3-Hydroxyisovalerylcarnitine

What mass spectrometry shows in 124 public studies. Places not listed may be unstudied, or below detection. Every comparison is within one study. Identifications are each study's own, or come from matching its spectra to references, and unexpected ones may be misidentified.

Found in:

- blood serum (Mus musculus)  12 studies
- liver (Mus musculus)  10 studies
- blood plasma (Homo sapiens)  9 studies
- feces (Mus musculus)  7 studies
- blood serum (Homo sapiens)  6 studies
- feces (Homo sapiens)  5 studies
- blood serum (Rattus norvegicus)  5 studies
- heart (Mus musculus)  4 studies
- urine (Homo sapiens)  3 studies
- cecal contents (Mus musculus)  3 studies
- brain (Mus musculus)  3 studies
- blood plasma (Rattus norvegicus)  3 studies
- blood plasma (Bos taurus)  2 studies
- breast milk (Homo sapiens)  2 studies
- intestinal contents (Larimichthys crocea)  2 studies
- blood plasma (Mus musculus)  2 studies
- hippocampus (Mus musculus)  2 studies
- skin (Anas platyrhynchos)  1 study
- milk (Bos grunniens)  1 study
- blood serum (Bos taurus)  1 study
- milk (Bos taurus)  1 study
- milk (Bubalus bubalis)  1 study
- milk (Camelus bactrianus)  1 study
- semen (Capra hircus)  1 study
- skeletal muscle (Capra hircus)  1 study
- rumen fluid (Capra hircus)  1 study
- blood serum (Capra hircus)  1 study
- milk (Capra hircus)  1 study
- perilymph (Cavia porcellus)  1 study
- antler tip mesenchyme (Cervus nippon)  1 study
- intestine (Eleutheronema tetradactylum)  1 study
- milk (Equus asinus)  1 study
- milk (Equus caballus)  1 study
- HEK293 cells (Homo sapiens)  1 study
- liver (Homo sapiens)  1 study
- saliva (Homo sapiens)  1 study
- HAP1 cells (Homo sapiens)  1 study
- colorectal tumor (Homo sapiens)  1 study
- Huh7 cells (Homo sapiens)  1 study
- stomach (Homo sapiens)  1 study
- AGS cells (Homo sapiens)  1 study
- tear fluid (Homo sapiens)  1 study
- A549 cells (Homo sapiens)  1 study
- A549 cells (Homo sapiens with Alphainfluenzavirus influenzae)  1 study
- glioma cells (Homo sapiens)  1 study
- kidney (Homo sapiens)  1 study
- vitreous humor (Homo sapiens)  1 study
- patient-derived xenograft tumor (Homo sapiens with Mus musculus)  1 study
- breast tumor (Homo sapiens)  1 study
- meconium (Homo sapiens)  1 study
- oropharynx (Homo sapiens)  1 study
- semen (Homo sapiens)  1 study
- glioblastoma xenograft (Homo sapiens with Mus musculus)  1 study
- follicular fluid (Homo sapiens)  1 study
- pancreas (Homo sapiens)  1 study
- Panc 10.05 cells (Homo sapiens)  1 study
- anterior insular cortex (Macaca fascicularis)  1 study
- parietal cortex (Macaca fascicularis)  1 study
- primary visual cortex (Macaca fascicularis)  1 study
- colon (Macaca fascicularis)  1 study
- sperm (Mus musculus)  1 study
- testis (Mus musculus)  1 study
- oral squamous cell carcinoma (Mus musculus)  1 study
- feces (Mus musculus with Rhizopus microsporus)  1 study
- MSIE cells (Mus musculus)  1 study
- gastrocnemius muscle (Mus musculus)  1 study
- MC3T3-E1 cells (Mus musculus)  1 study
- subcutaneous adipose tissue (Mus musculus)  1 study
- lens (Mus musculus)  1 study
- lens fiber cells (Mus musculus)  1 study
- skeletal muscle (Mus musculus)  1 study
- prostate (Mus musculus)  1 study
- placenta (Mus musculus)  1 study
- fetal serum (Mus musculus)  1 study
- quadriceps muscle (Mus musculus)  1 study
- cerebral cortex (Mus musculus)  1 study
- striatum (Mus musculus)  1 study
- longissimus dorsi muscle (Ovis aries)  1 study
- blood serum (Ovis aries)  1 study
- milk (Ovis aries)  1 study
- trigeminal nucleus caudalis (Rattus norvegicus)  1 study
- urine (Rattus norvegicus)  1 study
- intestine (Seriola dumerili)  1 study
- blood serum (Sus scrofa)  1 study
- blood plasma (Sus scrofa)  1 study
- endometrium (Sus scrofa)  1 study
- milk (Sus scrofa)  1 study

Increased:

- serum of Sprague-Dawley rats; forced-swimming fatigue vs normal control: 2.2× (n=3)
- human HAP1 cells; NAT16 overexpression vs mock, in wild-type cells: 1.6× (n=5)
- human Huh7 hepatocellular carcinoma cells; CHML knockout vs parental: 2.1× (n=6)
- lenses of wild-type C57BL/6J mice; postnatal day 3 vs embryonic day 18: 1.5× (n=4)
- liver of C57BL/6 mice; postnatal day 56 vs postnatal day 21, vehicle-treated: 1.6× (n=6)
- pancreatic tissue from patients with pancreatic ductal adenocarcinoma; PDAC tumor vs non-tumor pancreatic tissue: 1.6× (n=33)

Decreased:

- blood plasma of male Sprague-Dawley rats; high-fat high-fructose diet vs basal diet (10 weeks): 2.3× (n=6)
- feces of female C57BL/6J mice; antibiotic treatment vs untreated: 9.9× (n=8)
- surgically resected human kidney tissue from clear cell renal cell carcinoma patients; ccRCC tumour vs adjacent normal kidney: 2.3× (n=11)
- dorsolateral prostate lobes of 24-week-old FVB mice; Hi-MYC vs wild type, both on control diet: 1.6× (n=6)
- dorsolateral prostate lobes of 24-week-old FVB mice; Hi-MYC vs wild type, both on high-fat diet: 1.7× (n=6)
- urine of Sprague-Dawley rats; cigarette smoke exposure vs none, 2 weeks: 3.5× (n=10)